Metabolite profiles of local and distal Arabidopsis thaliana leaves after mock, avirulent or virulent Pseudomonas syringae pv. maculicola inoculation

Three rosette leaves of Col-0 plants were infiltrated with buffer or with one of two strains of Pseudomonas syringae pv. maculicola ES4326. One is a virulent strain. The other carries avrRpm1, an effector that Col-0 recognises, which triggers a hypersensitive response. After 48 hours, the infiltrated (local) leaves and uninfiltrated upper (distal) leaves were collected separately. Both infections induce systemic acquired resistance, a primed defence state in distal leaves.

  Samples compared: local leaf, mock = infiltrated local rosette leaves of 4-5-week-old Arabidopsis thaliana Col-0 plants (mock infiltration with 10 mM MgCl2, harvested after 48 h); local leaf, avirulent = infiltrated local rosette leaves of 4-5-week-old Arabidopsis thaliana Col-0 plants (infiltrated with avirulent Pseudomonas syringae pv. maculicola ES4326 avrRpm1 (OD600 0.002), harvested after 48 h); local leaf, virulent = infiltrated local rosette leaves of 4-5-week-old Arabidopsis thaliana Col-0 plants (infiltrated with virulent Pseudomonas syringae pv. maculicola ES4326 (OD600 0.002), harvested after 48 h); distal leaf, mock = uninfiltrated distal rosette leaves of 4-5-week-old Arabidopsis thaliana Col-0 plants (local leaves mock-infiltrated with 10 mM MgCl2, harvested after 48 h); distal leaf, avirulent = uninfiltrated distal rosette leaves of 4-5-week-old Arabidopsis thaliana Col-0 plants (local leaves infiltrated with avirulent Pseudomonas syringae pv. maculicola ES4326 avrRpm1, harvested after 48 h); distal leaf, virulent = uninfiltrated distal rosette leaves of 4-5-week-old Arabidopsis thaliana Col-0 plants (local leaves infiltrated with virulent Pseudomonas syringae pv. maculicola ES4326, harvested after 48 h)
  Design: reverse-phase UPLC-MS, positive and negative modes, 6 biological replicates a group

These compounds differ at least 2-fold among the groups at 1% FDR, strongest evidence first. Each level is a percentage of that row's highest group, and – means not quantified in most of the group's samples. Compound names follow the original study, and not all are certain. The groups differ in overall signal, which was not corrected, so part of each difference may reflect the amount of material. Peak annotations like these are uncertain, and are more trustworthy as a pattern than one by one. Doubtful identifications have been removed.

Gly-Leu: local leaf, mock = 4, local leaf, avirulent = 3, local leaf, virulent = 100, distal leaf, mock = 2, distal leaf, avirulent = 3, distal leaf, virulent = 3; Citric acid: local leaf, mock = 6, local leaf, avirulent = 100, local leaf, virulent = 23, distal leaf, mock = 2, distal leaf, avirulent = 4, distal leaf, virulent = 12; 5-Methylthioribose: local leaf, mock = 5, local leaf, avirulent = 4, local leaf, virulent = 100, distal leaf, mock = 3, distal leaf, avirulent = 3, distal leaf, virulent = 2; Scopoletin: local leaf, mock = 10, local leaf, avirulent = 4, local leaf, virulent = 100, distal leaf, mock = 13, distal leaf, avirulent = 27, distal leaf, virulent = 20; 12-OPDA: local leaf, mock = 31, local leaf, avirulent = 6, local leaf, virulent = 100, distal leaf, mock = 39, distal leaf, avirulent = 27, distal leaf, virulent = 17; 1-O-Indol-3-ylacetyl-beta-D-glucose: local leaf, mock = 35, local leaf, avirulent = 91, local leaf, virulent = 100, distal leaf, mock = 11, distal leaf, avirulent = 18, distal leaf, virulent = 9; Phytosphingosine: local leaf, mock = 100, local leaf, avirulent = 11, local leaf, virulent = 57, distal leaf, mock = 14, distal leaf, avirulent = 10, distal leaf, virulent = 13; Glycerophosphocholine: local leaf, mock = 100, local leaf, avirulent = 85, local leaf, virulent = 14, distal leaf, mock = 85, distal leaf, avirulent = 88, distal leaf, virulent = 86; Pantothenic acid: local leaf, mock = 12, local leaf, avirulent = 8, local leaf, virulent = 100, distal leaf, mock = 13, distal leaf, avirulent = 11, distal leaf, virulent = 11; Lysine: local leaf, mock = 23, local leaf, avirulent = 17, local leaf, virulent = 100, distal leaf, mock = 28, distal leaf, avirulent = 36, distal leaf, virulent = 36; 1-(Malonylamino)cyclopropanecarboxylic acid: local leaf, mock = 42, local leaf, avirulent = 38, local leaf, virulent = 100, distal leaf, mock = 17, distal leaf, avirulent = 24, distal leaf, virulent = 20; Sinapic acid: local leaf, mock = 65, local leaf, avirulent = 72, local leaf, virulent = 18, distal leaf, mock = 89, distal leaf, avirulent = 100, distal leaf, virulent = 93; Phenylalanine: local leaf, mock = 27, local leaf, avirulent = 16, local leaf, virulent = 100, distal leaf, mock = 17, distal leaf, avirulent = 22, distal leaf, virulent = 30; DG 18:3_18:3: local leaf, mock = 100, local leaf, avirulent = 98, local leaf, virulent = 13, distal leaf, mock = 31, distal leaf, avirulent = 88, distal leaf, virulent = 67; 1,2-Di-O-sinapoyl-beta-D-glucose: local leaf, mock = 62, local leaf, avirulent = 100, local leaf, virulent = 15, distal leaf, mock = 47, distal leaf, avirulent = 85, distal leaf, virulent = 47; LPC 18:1: local leaf, mock = 17, local leaf, avirulent = 100, local leaf, virulent = 82, distal leaf, mock = 18, distal leaf, avirulent = 21, distal leaf, virulent = 61; Galactosylglycerol: local leaf, mock = 79, local leaf, avirulent = 19, local leaf, virulent = 53, distal leaf, mock = 100, distal leaf, avirulent = 48, distal leaf, virulent = 54; Histidine: local leaf, mock = 24, local leaf, avirulent = 19, local leaf, virulent = 100, distal leaf, mock = 19, distal leaf, avirulent = 32, distal leaf, virulent = 34; Indole-3-acetic acid: local leaf, mock = 66, local leaf, avirulent = 81, local leaf, virulent = 100, distal leaf, mock = 36, distal leaf, avirulent = 26, distal leaf, virulent = 35; Citrulline: local leaf, mock = 44, local leaf, avirulent = 57, local leaf, virulent = 33, distal leaf, mock = 63, distal leaf, avirulent = 100, distal leaf, virulent = 67.
Adenosine: local leaf, mock = 63, local leaf, avirulent = 19, local leaf, virulent = 69, distal leaf, mock = 100, distal leaf, avirulent = 37, distal leaf, virulent = 43; Arginine: local leaf, mock = 79, local leaf, avirulent = 62, local leaf, virulent = 32, distal leaf, mock = 100, distal leaf, avirulent = 89, distal leaf, virulent = 100; Ala-Pro: local leaf, mock = 28, local leaf, avirulent = 22, local leaf, virulent = 100, distal leaf, mock = 39, distal leaf, avirulent = 24, distal leaf, virulent = 26; Methionine sulfoxide: local leaf, mock = 50, local leaf, avirulent = 33, local leaf, virulent = 100, distal leaf, mock = 38, distal leaf, avirulent = 40, distal leaf, virulent = 47; Methionine: local leaf, mock = 36, local leaf, avirulent = 40, local leaf, virulent = 100, distal leaf, mock = 47, distal leaf, avirulent = 65, distal leaf, virulent = 27; 8-Methylsulfinyloctyl isothiocyanate: local leaf, mock = 75, local leaf, avirulent = 44, local leaf, virulent = 39, distal leaf, mock = 95, distal leaf, avirulent = 100, distal leaf, virulent = 73; Glycerophosphoglycerol: local leaf, mock = 100, local leaf, avirulent = 71, local leaf, virulent = 29, distal leaf, mock = 100, distal leaf, avirulent = 97, distal leaf, virulent = 54; Cytidine: local leaf, mock = 100, local leaf, avirulent = 95, local leaf, virulent = 40, distal leaf, mock = 66, distal leaf, avirulent = 70, distal leaf, virulent = 58; Guanine: local leaf, mock = 57, local leaf, avirulent = 38, local leaf, virulent = 75, distal leaf, mock = 100, distal leaf, avirulent = 78, distal leaf, virulent = 52; Ferulic acid: local leaf, mock = 100, local leaf, avirulent = 48, local leaf, virulent = 35, distal leaf, mock = 96, distal leaf, avirulent = 96, distal leaf, virulent = 78; Glutamine: local leaf, mock = 85, local leaf, avirulent = 100, local leaf, virulent = 46, distal leaf, mock = 57, distal leaf, avirulent = 100, distal leaf, virulent = 72; Glutathione disulfide: local leaf, mock = 88, local leaf, avirulent = 100, local leaf, virulent = 73, distal leaf, mock = 49, distal leaf, avirulent = 39, distal leaf, virulent = 32; Glutamic acid: local leaf, mock = 87, local leaf, avirulent = 85, local leaf, virulent = 45, distal leaf, mock = 79, distal leaf, avirulent = 100, distal leaf, virulent = 74; AMP: local leaf, mock = 54, local leaf, avirulent = 34, local leaf, virulent = 79, distal leaf, mock = 100, distal leaf, avirulent = 57, distal leaf, virulent = 40; 4-Aminobenzoic acid: local leaf, mock = 52, local leaf, avirulent = 80, local leaf, virulent = 28, distal leaf, mock = 62, distal leaf, avirulent = 74, distal leaf, virulent = 100; Asparagine: local leaf, mock = 77, local leaf, avirulent = 68, local leaf, virulent = 46, distal leaf, mock = 80, distal leaf, avirulent = 79, distal leaf, virulent = 100.

Many compounds peak in leaves infected with the virulent strain, including lysine, histidine, phenylalanine, pantothenic acid, Gly-Leu, 5-methylthioribose and scopoletin. The same leaves show the lowest sinapic acid and glycerophosphocholine. Citric acid instead peaks in leaves infected with the avirulent strain. Infected leaves contain bacterial cells, and the virulent strain multiplies more, so some of the compounds that rise may be bacterial in origin.